# Oleoylcholine

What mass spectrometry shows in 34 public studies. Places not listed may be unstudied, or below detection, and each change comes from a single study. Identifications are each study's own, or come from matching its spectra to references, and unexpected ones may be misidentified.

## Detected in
- blood plasma (Homo sapiens) [11 studies]
- blood serum (Homo sapiens) [6 studies]
- blood serum (Mus musculus) [5 studies]
- colostrum (Homo sapiens) [1 study]
- patient-derived xenograft tumor (Homo sapiens with Mus musculus) [1 study]
- breast tumor (Homo sapiens) [1 study]
- pancreas (Homo sapiens) [1 study]
- Panc 10.05 cells (Homo sapiens) [1 study]
- blood plasma (Mus musculus) [1 study]
- skeletal muscle (Mus musculus) [1 study]
- visceral white adipose tissue (Mus musculus) [1 study]
- embryonic stem cells (Mus musculus) [1 study]
- prostate (Mus musculus) [1 study]
- placenta (Mus musculus) [1 study]
- fetal serum (Mus musculus) [1 study]
- cecal contents (Mus musculus) [1 study]
- brain (Mus musculus) [1 study]
- heart (Mus musculus) [1 study]
- quadriceps muscle (Mus musculus) [1 study]
- feces (Mus musculus) [1 study]
- cecal content (Rattus norvegicus) [1 study]
- blood serum (Rattus norvegicus) [1 study]
- blood serum (Sus scrofa) [1 study]

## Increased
- Hi-MYC vs wild type, both on control diet — dorsolateral prostate lobes of 24-week-old FVB mice — 2× (n=6)
- Hi-MYC vs wild type, both on high-fat diet — dorsolateral prostate lobes of 24-week-old FVB mice — 3.6× (n=6)
- acute wound edge day 7 vs unwounded skin — skin biopsies from the lower leg of older human adults — 2× (n=13)

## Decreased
- after maximal exercise vs at rest, untrained men — venous blood serum of healthy adult men — 15× (n=7)
- after maximal exercise vs at rest, endurance athletes — venous blood serum of healthy adult men — 6.9× (n=11)
- after maximal exercise vs at rest, natural bodybuilders — venous blood serum of healthy adult men — 8.6× (n=9)
- after maximal exercise vs at rest, sprinters — venous blood serum of healthy adult men — 15× (n=8)